## Free fatty acids in Golgi fractions from human U251 glioma cells

Golgi membranes were enriched with a commercial kit from cultured human U251 glioblastoma cells, combining cells with normal IDH1 and cells engineered to express tumour-associated IDH1 mutants. Mutant IDH1 produces D-2-hydroxyglutarate, which the study links to increased activity of stearoyl-CoA desaturase, the enzyme that makes monounsaturated fatty acids. Free fatty acids in the lipid extracts were measured by liquid chromatography–mass spectrometry.

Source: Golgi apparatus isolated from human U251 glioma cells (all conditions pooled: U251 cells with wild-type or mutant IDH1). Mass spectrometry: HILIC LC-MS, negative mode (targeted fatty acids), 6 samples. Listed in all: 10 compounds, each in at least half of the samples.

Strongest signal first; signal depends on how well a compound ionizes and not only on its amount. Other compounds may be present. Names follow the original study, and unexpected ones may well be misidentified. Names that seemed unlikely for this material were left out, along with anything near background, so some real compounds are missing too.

1. Stearic acid
2. Palmitic acid
3. FA 16:1
4. Myristic acid
5. FA 20:1
6. Lauric acid
7. FA 20:3
8. FA 20:2
9. Capric acid
10. Caprylic acid

Stearic and palmitic acids dominate the signal, followed by the monounsaturated 16:1 and myristic acid, while the 20-carbon mono-, di- and trienoic acids are detected at low levels. The profile pools several genotypes, so it describes Golgi fractions from this cell line in general rather than any one condition.